# SM 39:1;O2

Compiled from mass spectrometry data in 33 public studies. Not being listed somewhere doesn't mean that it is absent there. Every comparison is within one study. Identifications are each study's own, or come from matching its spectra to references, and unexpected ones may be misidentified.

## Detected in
• blood plasma (Homo sapiens) [6 studies]
• blood serum (Mus musculus) [3 studies]
• whole organism (Caenorhabditis elegans) [2 studies]
• blood serum (Homo sapiens) [2 studies]
• liver (Mus musculus) [2 studies]
• heart (Mus musculus) [2 studies]
• young adult (Caenorhabditis elegans) [1 study]
• kidney marrow (Danio rerio) [1 study]
• blood (Homo sapiens) [1 study]
• HL-60 cells (Homo sapiens) [1 study]
• skeletal muscle (Homo sapiens) [1 study]
• heart left ventricle (Homo sapiens) [1 study]
• colorectal tumor (Homo sapiens) [1 study]
• urine (Homo sapiens) [1 study]
• N/TERT-1 cells (Homo sapiens) [1 study]
• breast milk (Homo sapiens) [1 study]
• Ramos cells (Homo sapiens) [1 study]
• feces (Homo sapiens) [1 study]
• breast cancer cell lines (Homo sapiens) [1 study]
• blood plasma (Mus musculus) [1 study]
• epididymal white adipose tissue (Mus musculus) [1 study]
• skeletal muscle (Mus musculus) [1 study]
• visceral white adipose tissue (Mus musculus) [1 study]
• embryonic stem cells (Mus musculus) [1 study]
• kidney (Mus musculus) [1 study]
• blood serum (Rattus norvegicus) [1 study]
• heart (Sus scrofa) [1 study]

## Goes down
• FH-deficient RCC vs no-tumor controls, in human blood plasma: 1.8× (n=10)
• ischemia-reperfusion injury (45 days) vs uninjured, aged mice, in kidneys of male C57BL/6J mice: 1.5× (n=3)